TG 20:4_34:0

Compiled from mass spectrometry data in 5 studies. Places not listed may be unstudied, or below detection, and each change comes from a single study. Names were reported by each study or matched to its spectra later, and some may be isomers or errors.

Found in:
  N/TERT-1 cells (Homo sapiens) | 1 study
  blood serum (Homo sapiens) | 1 study
  blood plasma (Homo sapiens) | 1 study
  breast cancer cell lines (Homo sapiens) | 1 study
  EO771 cells (Mus musculus) | 1 study